== Ripe Corvina grape berry metabolites (Vitis vinifera) in the 2007 versus 2006 vintage, one Verona vineyard ==

Ripe berries of a single clone of the red wine grape Corvina were harvested from the same vineyard near Verona, Italy, in two consecutive seasons, 2006 and 2007. The vintages differed in their seasonal weather, while the genotype and site stayed the same. Differences between them are therefore likely to reflect, in part, how the berry's metabolism responds to the growing season. Berry extracts were profiled by reversed-phase LC-ESI ion-trap mass spectrometry.

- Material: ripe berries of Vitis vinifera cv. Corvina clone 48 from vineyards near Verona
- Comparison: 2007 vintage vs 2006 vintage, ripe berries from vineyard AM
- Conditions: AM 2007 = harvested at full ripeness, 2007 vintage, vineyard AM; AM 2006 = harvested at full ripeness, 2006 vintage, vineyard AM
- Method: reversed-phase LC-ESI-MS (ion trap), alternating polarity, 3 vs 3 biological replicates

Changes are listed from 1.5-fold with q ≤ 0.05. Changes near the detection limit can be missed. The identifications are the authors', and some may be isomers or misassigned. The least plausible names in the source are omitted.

Of 34 compounds compared, 1 was higher and 1 lower in “AM 2007” than in “AM 2006”.

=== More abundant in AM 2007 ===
- Proanthocyanidin dimer; 3.4x, 3/3 agree, q=0.008

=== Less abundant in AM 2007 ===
- Apigenin glucoside or Naringenin glucoside; 2.6x, 3/3 agree, q=0.04

Two compounds pass the test. A proanthocyanidin dimer, a flavan-3-ol of the kind found mainly in seeds and skins, is higher in 2007, and a flavonoid glucoside assigned as either apigenin or naringenin glucoside is lower. The second compound's identity is ambiguous between a flavone and a flavanone. Comparing two vintages also compares two sampling and storage occasions.